**PE O-18:0_16:1**

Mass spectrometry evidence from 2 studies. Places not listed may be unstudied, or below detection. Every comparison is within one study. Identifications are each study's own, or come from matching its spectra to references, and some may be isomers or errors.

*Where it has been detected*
• breast cancer cell lines (Homo sapiens) [1 study]

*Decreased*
• TOFA (8 h) vs DMSO [SV40 large T-immortalized mouse embryonic fibroblasts]: 2.7x (n=3)
• TOFA plus erastin vs erastin alone (8 h) [SV40 large T-immortalized mouse embryonic fibroblasts]: 3.4x (n=3)